Lipids of Bordetella pertussis Tohama I cells after 4 h of bioreactor batch culture

Bordetella pertussis, the cause of whooping cough, was grown in small bioreactors in a chemically defined medium modelled on the Stainer-Scholte medium. The conditions were set up to resemble industrial production of pertussis vaccine antigens. Cells were harvested early in the culture, at 4 h, and their lipids were extracted and profiled by reverse-phase liquid chromatography with tandem mass spectrometry. Lipids are named by class and summed chain length and number of double bonds.

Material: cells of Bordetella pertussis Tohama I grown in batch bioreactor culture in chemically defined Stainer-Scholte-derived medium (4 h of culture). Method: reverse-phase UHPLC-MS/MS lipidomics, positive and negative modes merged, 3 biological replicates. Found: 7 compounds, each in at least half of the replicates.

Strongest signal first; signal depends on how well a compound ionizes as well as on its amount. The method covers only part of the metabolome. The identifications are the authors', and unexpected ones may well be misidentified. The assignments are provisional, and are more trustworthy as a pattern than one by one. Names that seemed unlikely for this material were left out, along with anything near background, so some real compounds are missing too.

PE 32:1; PE 34:1; LPE 16:1; PA 34:1; PG 32:1; LPE 16:0; PG 34:1.

Phosphatidylethanolamine species, led by PE 32:1 and PE 34:1, rank highest, which fits a Gram-negative membrane where PE is the main phospholipid. Lysophosphatidylethanolamine, phosphatidic acid and phosphatidylglycerol species follow. Annotations give only summed acyl compositions, so individual chain pairs are not resolved.